dinor-OPDA

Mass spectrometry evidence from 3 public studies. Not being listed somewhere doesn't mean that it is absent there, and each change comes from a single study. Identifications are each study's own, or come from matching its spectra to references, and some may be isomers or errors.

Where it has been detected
* leaf (Arabidopsis thaliana): 2 studies
* leaf (Arabidopsis thaliana with Botrytis cinerea): 1 study
* whole plant (Arabidopsis thaliana): 1 study
* leaf (Arabidopsis thaliana with Pseudomonas syringae): 1 study

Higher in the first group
* ino80 mutant vs wild type, 0 h after inoculation — leaves of 5-6-week-old Arabidopsis thaliana plants — 4.4x (n=6)
* ino80 mutant vs wild type, 6 h after Botrytis cinerea inoculation — leaves of 5-6-week-old Arabidopsis thaliana plants — 1.6x (n=6)
* P. syringae infection 12 h vs 0 h, Col-0 — rosette leaves of four-week-old Arabidopsis thaliana plants — 3.1x (n=6)